## Metabolites in fruit stalk versus calyx of ripe yellow Capsicum annuum

The fruit stalk (stipe) and the calyx, the sepal whorl at the stalk end of the fruit, were separated from pepper fruits at full ripeness, when the peel had turned yellow. Both were freeze-dried, extracted in aqueous methanol–acetonitrile and profiled by untargeted reverse-phase LC-MS, with compounds named by spectral library matching.

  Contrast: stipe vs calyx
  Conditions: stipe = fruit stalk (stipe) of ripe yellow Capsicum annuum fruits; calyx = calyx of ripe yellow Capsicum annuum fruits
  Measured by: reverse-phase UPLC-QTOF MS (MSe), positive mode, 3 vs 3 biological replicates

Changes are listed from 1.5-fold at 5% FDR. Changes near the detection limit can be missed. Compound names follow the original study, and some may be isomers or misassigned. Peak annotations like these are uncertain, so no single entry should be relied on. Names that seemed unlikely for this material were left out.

Of 30 compounds tested, 4 were higher and 4 lower in “stipe” than in “calyx”.

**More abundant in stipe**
  LPE 18:3 [2.8×, 3/3 agree]
  LPC 18:3 [2.7×, 3/3 agree]
  LPE 16:0 [2.3×, 3/3 agree]
  LPC 18:2 [2×, 3/3 agree]

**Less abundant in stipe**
  Apigenin [7.1×, 3/3 agree]
  Thr-Trp [4.6×, 3/3 agree]
  Abscisic acid [2.5×, 3/3 agree]
  N-cis-Feruloyltyramine [2.4×, 3/3 agree]

The stalk has moderately more lysophospholipids (LPE 18:3, LPC 18:3, LPE 16:0, LPC 18:2), whereas the calyx is richer in apigenin, the dipeptide Thr-Trp, abscisic acid and N-cis-feruloyltyramine; these calyx features also set it apart from the inner fruit tissues.